## 4-(Cytidine 5'-diphospho)-2-C-methylerythritol

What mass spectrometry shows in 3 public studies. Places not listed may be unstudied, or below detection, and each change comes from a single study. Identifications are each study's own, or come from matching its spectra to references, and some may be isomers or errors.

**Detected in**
cultured cells (Caulobacter vibrioides) — 1 study
cultured cells (Escherichia coli) — 1 study
leaf (Solanum habrochaites) — 1 study
glandular trichome (Solanum habrochaites) — 1 study
leaf (Solanum lycopersicum) — 1 study
glandular trichome (Solanum lycopersicum) — 1 study